# Hex2Cer 18:1;O2/24:1

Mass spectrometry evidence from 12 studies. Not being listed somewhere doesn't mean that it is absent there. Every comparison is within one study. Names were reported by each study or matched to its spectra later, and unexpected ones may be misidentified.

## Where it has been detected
• colorectal tumor (Homo sapiens); 1 study
• blood plasma (Homo sapiens); 1 study
• N/TERT-1 cells (Homo sapiens); 1 study
• gingiva (Homo sapiens); 1 study
• blood serum (Homo sapiens); 1 study
• AGS cells (Homo sapiens); 1 study
• AGS cells (Homo sapiens with Human gammaherpesvirus 4); 1 study
• OVCAR-8 cells (Homo sapiens); 1 study
• EO771 cells (Mus musculus); 1 study
• cancer-associated adipocytes (Mus musculus); 1 study
• spleen B cells (Mus musculus); 1 study
• C2C12 cells (Mus musculus); 1 study
• liver (Mus musculus); 1 study
• bone marrow-derived megakaryocytes (Mus musculus); 1 study

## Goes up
• human AGS gastric carcinoma cells | C6-ceramide vs DMSO, uninfected cells | 2.8-fold (n=3)
• human AGS gastric carcinoma cells | C6-ceramide vs DMSO, EBV-infected cells | 3.6-fold (n=3)
• mouse EO771 breast cancer cells | palmitoleic acid (5 µM, 2 days) vs DMSO | 2.2-fold (n=3)